Changes in cow milk whey metabolites after 12 hours of kefir fermentation

Kefir grains, a polysaccharide matrix that carries a mixed community of bacteria and yeasts, were added to UHT cow milk and fermented at 25 °C. Whey taken after 12 hours is compared with the same milk before the grains were added. Metabolites were measured by flow-injection time-of-flight mass spectrometry in negative mode and annotated by accurate mass alone, so isomers cannot be distinguished.

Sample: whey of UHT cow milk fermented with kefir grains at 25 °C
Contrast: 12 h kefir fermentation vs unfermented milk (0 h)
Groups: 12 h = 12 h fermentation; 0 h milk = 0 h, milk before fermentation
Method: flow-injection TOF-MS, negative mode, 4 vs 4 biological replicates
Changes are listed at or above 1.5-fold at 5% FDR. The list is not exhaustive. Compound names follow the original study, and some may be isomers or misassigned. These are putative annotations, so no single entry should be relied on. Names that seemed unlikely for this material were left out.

Of 53 compounds tested, 10 were higher and 5 lower in “12 h” than in “0 h milk”.

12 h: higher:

| Compound | Factor | q |
| --- | --- | --- |
| Succinic acid or Methylmalonic acid | 5.1x | 3e-06 |
| Proline or 3-Acetamidopropanal | 3.3x | 0.0008 |
| Histidine | 2.8x | 3e-05 |
| 2-Oxoglutaric acid | 2.1x | 0.0003 |
| Phenylalanine | 2.1x | 0.004 |
| Fructoselysine | 2x | 0.0003 |
| Tryptophan | 1.7x | 0.01 |
| 4-Methyl-2-oxopentanoic acid or 3-Methyl-2-oxopentanoic acid | 1.7x | 0.03 |
| Leucine or Isoleucine | 1.6x | 0.03 |
| Glutamine | 1.6x | 0.0008 |

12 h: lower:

| Metabolite | Factor | q |
| --- | --- | --- |
| Lauric acid | 3.3x | 0.0008 |
| Myristic acid | 2.6x | 0.003 |
| Palmitoleic acid | 2.2x | 0.004 |
| Aspartic acid | 1.6x | 0.01 |
| Arachidonic acid | 1.5x | 0.03 |

Several free amino acids (proline, histidine, phenylalanine, tryptophan, leucine or isoleucine, glutamine) and the corresponding branched-chain keto acid (from leucine or isoleucine) rise, consistent with microbial breakdown of milk proteins, while succinic acid (or methylmalonic acid) shows the largest increase. Free lauric, myristic and palmitoleic acids are lower in the whey. Because whey is the centrifuged liquid of an acidifying milk in which casein coagulates, shifts in how lipids and other solutes partition between curd and whey may contribute alongside microbial metabolism.